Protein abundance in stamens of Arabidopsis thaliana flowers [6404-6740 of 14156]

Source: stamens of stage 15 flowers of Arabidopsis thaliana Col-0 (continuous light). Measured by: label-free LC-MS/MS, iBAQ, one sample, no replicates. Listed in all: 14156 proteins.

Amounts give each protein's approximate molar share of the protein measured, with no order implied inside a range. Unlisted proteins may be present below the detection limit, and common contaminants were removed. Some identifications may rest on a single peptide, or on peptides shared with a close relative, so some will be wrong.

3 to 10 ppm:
gene,protein
AAP2,Amino acid permease 2
ABCB1,ABC transporter B family member 1
ABCG19,ABC transporter G family member 19
ABCI17,ABC transporter I family member 17
ADT1,"Arogenate dehydratase/prephenate dehydratase 1, chloroplastic"
AGC1-7,Serine/threonine-protein kinase AGC1-7
AGO2,Protein argonaute 2
AGO5,Protein argonaute 5
AHA8,"ATPase 8, plasma membrane-type"
AIPP3,ASI1-immunoprecipitated protein 3
APY7,Probable apyrase 7
ARID4,AT-rich interactive domain-containing protein 4
ARID5,AT-rich interactive domain-containing protein 5
ASG2,Protein ALTERED SEED GERMINATION 2
At1g02020,Nitroreductase family protein
At1g02475,Polyketide cyclase/dehydrase and lipid transport superfamily protein
At1g02890,AAA+ ATPase domain-containing protein
AT1G04890,
At1g05030,Probable plastidic glucose transporter 1
At1g05430,Uncharacterized protein At1g05430
At1g06250,Phospholipase A1-IIalpha
At1g07310,Calcium-dependent lipid-binding (CaLB domain) family protein
At1g11755,"ditrans,polycis-polyprenyl diphosphate synthase [(2E,6E)-farnesyldiphosphate specific]"
At1g13730,At1g13730
AT1G14130,
At1g15270,Uncharacterized protein At1g15270
At1g15740,Uncharacterized protein At1g15740
At1g19240,T29M8.11
At1g20430,Uncharacterized protein
At1g22930,T-complex protein 11
At1g23130,At1g23130/T26J12_10
At1g24570,"Transmembrane protein, putative (DUF707)"
AT1G25260,
AT1G25570,
At1g27150,T7N9.21
At1g27430,GYF domain-containing protein
At1g27700,AT1G27700 protein
At1g27752,Ubiquitin system component Cue protein
At1g28510,(thale cress) hypothetical protein
At1g29120,DUF676 domain-containing protein
At1g30440,BTB/POZ domain-containing protein At1g30440
At1g30540,N-acetyl-D-glucosamine kinase
At1g32460,F5D14.24 protein
At1g33270,Patatin
At1g33811,GDSL esterase/lipase At1g33811
AT1G34350,
At1g34380,5'-3' exonuclease domain-containing protein
At1g53710,Calcineurin-like metallo-phosphoesterase superfamily protein
At1g54070,Dormancy-associated protein homolog 4
At1g61240,Lysine ketoglutarate reductase trans-splicing-like protein (DUF707)
At1g64235,Bifunctional inhibitor/lipid-transfer protein/seed storage 2S albumin superfamily protein
At1g64320,Myosin heavy chain-like protein
At1g66940,non-specific serine/threonine protein kinase
At1g70720,Plant invertase/pectin methylesterase inhibitor superfamily protein
At1g71070,At1g71070/F23N20_6
At1g72500,"Inter alpha-trypsin inhibitor, heavy chain-like protein"
At1g72640,At1g72640
At1g73200,SMP-LTD domain-containing protein
At1g73240,Nucleoporin protein Ndc1-Nup protein
At1g73460,Uncharacterized protein At1g73460
At1g75140,Uncharacterized membrane protein At1g75140
At1g79820,Probable plastidic glucose transporter 3
At1g80120,Protein LURP-one-related 5
At2g03430,Putative ankyrin
At2g04865,Protein MAIN-LIKE 2
At2g04940,Phospholipid scramblase
At2g10950,BSD domain-containing protein
At2g15270,PRKR-interacting protein 1
At2g16405,At2g16405
At2g23890,Uncharacterized protein At2g23890
At2g32170,Uncharacterized protein At2g32170
At2g33600,CRL2
At2g37020,Translin family protein
At2g44360,Ecotropic viral integration site protein
At3g03160,Endoplasmic reticulum transmembrane protein
At3g03320,ASCH domain-containing protein
At3g03340,Uncharacterized protein At3g03340
At3g05625,At3g05625
AT3G06670,
AT3G07120,
At3g09100,mRNA guanylyltransferase
AT3G10630,Glycosyltransferase
At3g12640,RNA binding (RRM/RBD/RNP motifs) family protein
AT3G15480,
At3g15800,"glucan endo-1,3-beta-D-glucosidase"
At3g17930,DAC
At3g19870,AP-5 complex subunit beta-like protein
At3g20200,RING-type E3 ubiquitin transferase
At3g20350,Actin cytoskeleton-regulatory complex pan-like protein
At3g20940,(thale cress) hypothetical protein
At3g21360,Clavaminate synthase-like protein At3g21360
At3g22520,DUF7081 domain-containing protein
At3g24190,AT3g24190/MUJ8_17
At3g28040,Probably inactive leucine-rich repeat receptor-like protein kinase At3g28040
At3g29185,Uncharacterized protein At3g29185
At3g29635,Anthocyanin acyltransferase-like protein
At3g46630,Uncharacterized protein
At3g54680,AT3g54680/T5N23_40
At3g55600,At3g55600
At3g57320,Threonine-tRNA ligase 2
AT3G58110,
At3g58180,Deoxyhypusine hydroxylase
At3g59830,non-specific serine/threonine protein kinase
AT3G62860,
At4g05090,"Putative 3'(2'),5'-bisphosphate nucleotidase, mitochondrial"
At4g11410,NAD(P)-binding Rossmann-fold superfamily protein
At4g13400,Uncharacterized protein AT4g13400
At4g14305,(thale cress) hypothetical protein
At4g14780,non-specific serine/threonine protein kinase
AT4G15830,
At4g15955,Alpha/beta-Hydrolases superfamily protein
At4g17280,Cytochrome b561 and DOMON domain-containing protein At4g17280
At4g17940,Uncharacterized protein AT4g17940
At4g19460,Glycosyltransferase
At4g20720,GD3B
At4g24930,"Thylakoid lumenal 17.9 kDa protein, chloroplastic"
At4g26220,Probable caffeoyl-CoA O-methyltransferase At4g26220
At4g26310,Elongation factor P (EF-P) family protein
At4g27390,Uncharacterized protein AT4g27390
At4g27480,Uncharacterized protein
At4g27750,ISI1
At4g31170,non-specific serine/threonine protein kinase
At4g33120,Uncharacterized protein
AT4G38500,
At4g39420,Spatacsin carboxy-terminus protein
At4g40050,"Signal transducer, putative (DUF3550/UPF0682)"
At5g03610,GDSL esterase/lipase At5g03610
At5g05360,At5g05360
At5g06330,(thale cress) hypothetical protein
At5g06480,At5g06480
At5g06770,Zinc finger CCCH domain-containing protein 52
At5g09300,"2-oxoisovalerate dehydrogenase subunit alpha 2, mitochondrial"
AT5G10200,
AT5G10700,
At5g11020,Protein kinase superfamily protein
At5g15270,RNA-binding KH domain-containing protein
At5g15810,tRNA (guanine(26)-N(2))-dimethyltransferase 1
At5g16960,Quinone oxidoreductase-like protein
At5g17500,Glycosyl hydrolase superfamily protein
At5g18940,At5g18940
At5g19151,Uncharacterized protein
AT5G20810,
At5g22040,At5g22040
At5g28830,Calcium-binding EF hand family protein
AT5G38130,
At5g44620,AT5G44620 protein
AT5G46950,
At5g48220,indole-3-glycerol-phosphate synthase
At5g51840,RAB6-interacting golgin
At5g53310,(thale cress) hypothetical protein
AT5G53700,
At5g53800,Uncharacterized protein
At5g55720,Putative pectate lyase 21
At5g55860,WEB family protein At5g55860
At5g57270,"Core-2/I-branching beta-1,6-N-acetylglucosaminyltransferase family protein"
At5g57610,Protein kinase domain-containing protein
At5g57830,(thale cress) hypothetical protein
At5g59350,Transmembrane protein
At5g61220,(thale cress) hypothetical protein
At5g61310,Probable cytochrome c oxidase subunit 5C-3
At5g61530,Uncharacterized Rho GTPase-activating protein At5g61530
ATA7,Protein ARABIDOPSIS THALIANA ANTHER 7
ATG18H,Autophagy-related protein 18h
ATG4A,Cysteine protease ATG4a
ATG5,Autophagy protein 5
ATG8D,Autophagy-related protein 8d
ATG8E,Autophagy-related protein 8e
ATJ16,Chaperone protein dnaJ 16
ATL29,RING-H2 finger protein ATL29
ATXR3,Histone-lysine N-methyltransferase ATXR3
AVT1C,Amino acid transporter AVT1C
BAGP1,BAG-associated GRAM protein 1
BON3,Protein BONZAI 3
BPE,Transcription factor BPE
BSK8,Serine/threonine-protein kinase BSK8
CABIN1,Calcineurin-binding protein 1
CAO,"Signal recognition particle 43 kDa protein, chloroplastic"
CAP-D2,Condensin-1 complex subunit CAP-D2
CAT8,"Cationic amino acid transporter 8, vacuolar"
CBP60B,Calmodulin-binding protein 60 B
CDC73,Protein CDC73 homolog
CDSP32,"Thioredoxin-like protein CDSP32, chloroplastic"
CERK1,Chitin elicitor receptor kinase 1
CESA1,Cellulose synthase A catalytic subunit 1 [UDP-forming]
CKA1,Casein kinase II subunit alpha-1
CKL3,Casein kinase 1-like protein 3
CKS2,Cyclin-dependent kinases regulatory subunit 2
COI1,Coronatine-insensitive protein 1
COX19-2,
CP2,2-oxoglutarate and iron-dependent oxygenase domain-containing protein CP2
CPK12,Calcium-dependent protein kinase 12
CPK6,Calcium-dependent protein kinase 6
CRK1,CDPK-related kinase 1
CRK5,CDPK-related kinase 5
CRRSP17,Putative cysteine-rich repeat secretory protein 17
CSLD5,Cellulose synthase-like protein D5
CYP26-2,"Peptidyl-prolyl cis-trans isomerase CYP26-2, chloroplastic"
CYP72A7,
D6PK,Serine/threonine-protein kinase D6PK
DCP5-L,Decapping 5-like protein
DRMH1,Dormancy-associated protein homolog 1
ECI1,"Enoyl-CoA delta isomerase 1, peroxisomal"
ECT2,YTH domain-containing protein ECT2
EIN2,Ethylene-insensitive protein 2
ELP2,Elongator complex protein 2
ENODL7,Early nodulin-like protein 7
FH7,Formin-like protein 7
FIE,Polycomb group protein FERTILIZATION-INDEPENDENT ENDOSPERM
FLN2,"Fructokinase-like 2, chloroplastic"
FMOGS-OX4,Flavin-containing monooxygenase FMO GS-OX4
FPA,Flowering time control protein FPA
FRS8,Protein FAR1-RELATED SEQUENCE 8
FTRA2,"Ferredoxin-thioredoxin reductase subunit A2, chloroplastic"
FTSHI2,"Probable inactive ATP-dependent zinc metalloprotease FTSHI 2, chloroplastic"
GAUT6,Probable galacturonosyltransferase 6
GLCAT14A,Beta-glucuronosyltransferase GlcAT14A
GR1,Protein gamma response 1
GT6,Glycosyltransferase 6
GXM3,Glucuronoxylan 4-O-methyltransferase 3
HAB2,Protein phosphatase 2C 7
HIPP33,Heavy metal-associated isoprenylated plant protein 33
HPGT2,Hydroxyproline O-galactosyltransferase HPGT2
HSP21.7,21.7 kDa class VI heat shock protein
HVA22K,HVA22-like protein k
IF3-4,"Translation initiation factor IF3-4, chloroplastic"
JMJ14,Lysine-specific demethylase JMJ14
JOX1,Jasmonate-induced oxygenase 1
KCS2,3-ketoacyl-CoA synthase 2
KUA1,Transcription factor KUA1
LBO1,Protein LATERAL BRANCHING OXIDOREDUCTASE 1
LCD,L-cysteine desulfhydrase
LIG1,DNA ligase 1
LIP1,"Lipoyl synthase, mitochondrial"
LSM3A,Sm-like protein LSM3A
LTP12,Non-specific lipid-transfer protein 12
MAN2,"Mannan endo-1,4-beta-mannosidase 2"
MAP70.2,Microtubule-associated protein 70-2
MAPR4,Membrane-associated progesterone-binding protein 4
MBD6,Methyl-CpG-binding domain-containing protein 6
MCU1,"Calcium uniporter protein 1, mitochondrial"
MEBL,Membrane protein of ER body-like protein
MEE4,NADH dehydrogenase [ubiquinone] 1 alpha subcomplex subunit 13-A
MKK3,Mitogen-activated protein kinase kinase 3
MOS1,Protein MODIFIER OF SNC1 1
MOS2,Protein MOS2
MPK15,Mitogen-activated protein kinase 15
MSL6,Mechanosensitive ion channel protein 6
MTPC3,Putative metal tolerance protein C3
MYOB4,Probable myosin-binding protein 4
NAC056,NAC transcription factor 56
NANA,"Aspartic proteinase NANA, chloroplast"
NHX1,Sodium/hydrogen exchanger 1
NPC1,Non-specific phospholipase C1
NRT2.7,High affinity nitrate transporter 2.7
NUP1,Nuclear pore complex protein NUP1
NUP214,Nuclear pore complex protein NUP214
NUP50B,Nuclear pore complex protein NUP50B
OEP21A,"Outer envelope pore protein 21A, chloroplastic"
OFUT2,O-fucosyltransferase 2
OFUT36,O-fucosyltransferase 36
OFUT39,O-fucosyltransferase 39
P23-2,Co-chaperone protein p23-2
PAD2,Proteasome subunit alpha type-7-B
PAL2,Phenylalanine ammonia-lyase 2
PAT09,Probable protein S-acyltransferase 9
PATL6,Patellin-6
PDLP6,Plasmodesmata-located protein 6
PEX1,Peroxisomal ATPase PEX1
PGPP1,"Phosphatidylglycerophosphate phosphatase 1, chloroplastic/mitochondrial"
PHOX3,Protein PHOX3
PLC4,Phosphoinositide phospholipase C 4
PLMT,Phosphatidyl-N-methylethanolamine N-methyltransferase
PME31,Pectinesterase 31
PNG1,Peptide-N(4)-(N-acetyl-beta-glucosaminyl)asparagine amidase
POB1,BTB/POZ domain-containing protein POB1
POLD2,DNA polymerase delta small subunit
PPD2,"PsbP domain-containing protein 2, chloroplastic"
PPH,"Pheophytinase, chloroplastic"
PRA1E,PRA1 family protein E
PRP38,Pre-mRNA-splicing factor 38
PRS2,"Ribose-phosphate pyrophosphokinase 2, chloroplastic"
PSA2,"Protein PHOTOSYSTEM I ASSEMBLY 2, chloroplastic"
PSY1,"Phytoene synthase 1, chloroplastic"
PUB13,U-box domain-containing protein 13
PYL5,Abscisic acid receptor PYL5
QS,"Quinolinate synthase, chloroplastic"
RABA4B,Ras-related protein RABA4b
RBG4,"Glycine-rich RNA-binding protein 4, mitochondrial"
RBL,Protein RBL
RBM25,RNA-binding motif protein 25
RGLG3,E3 ubiquitin-protein ligase RGLG3
RH16,DEAD-box ATP-dependent RNA helicase 16
RH30,DEAD-box ATP-dependent RNA helicase 30
RH46,DEAD-box ATP-dependent RNA helicase 46
RIC7,
RLP4,Receptor-like protein 4
RPA1A,Replication protein A 70 kDa DNA-binding subunit A
RPI2,Probable ribose-5-phosphate isomerase 2
RPL8B,Large ribosomal subunit protein uL2y
RRP4,Exosome complex component RRP4 homolog
RRP44A,Exosome complex exonuclease RRP44 homolog A
SCAMP1,Secretory carrier-associated membrane protein 1
SCPL31,Serine carboxypeptidase-like 31
SCPL38,Serine carboxypeptidase-like 38
SCY1,"Preprotein translocase subunit SCY1, chloroplastic"
SFC1,Mitochondrial succinate-fumarate transporter 1
SMO2-2,Methylsterol monooxygenase 2-2
SMU2,Suppressor of mec-8 and unc-52 protein homolog 2
SNL2,Paired amphipathic helix protein Sin3-like 2
SPPL2,Signal peptide peptidase-like 2
SQE1,Squalene epoxidase 1
SRF3,Protein STRUBBELIG-RECEPTOR FAMILY 3
SRF8,Protein STRUBBELIG-RECEPTOR FAMILY 8
SSL1,Protein STRICTOSIDINE SYNTHASE-LIKE 1
STR10,Rhodanese-like domain-containing protein 10
STY13,Serine/threonine-protein kinase STY13
SWI3A,SWI/SNF complex subunit SWI3A
TBL14,Protein trichome birefringence-like 14
TCP8,Transcription factor TCP8
THY-2,Bifunctional dihydrofolate reductase-thymidylate synthase 2
TIC,Protein TIME FOR COFFEE
TOL5,TOM1-like protein 5
TPST,Protein-tyrosine sulfotransferase
TTM3,Triphosphate tunnel metalloenzyme 3
TYRAAT1,"Arogenate dehydrogenase 1, chloroplastic"
UBC5,Ubiquitin-conjugating enzyme E2 5
UBP26,Ubiquitin carboxyl-terminal hydrolase 26
UGT71B8,UDP-glycosyltransferase 71B8
UGT73C3,UDP-glycosyltransferase 73C3
URT1,UTP:RNA uridylyltransferase 1
UTR6,CMP-sialic acid transporter 3
VP22-1,Vacuolar protein sorting-associated protein 22 homolog 1
VPS25,Vacuolar protein sorting-associated protein 25
WHY2,"Single-stranded DNA-binding protein WHY2, mitochondrial"
WIP3,WPP domain-interacting protein 3
XK1,D-ribulose kinase
ycf2-A,Protein Ycf2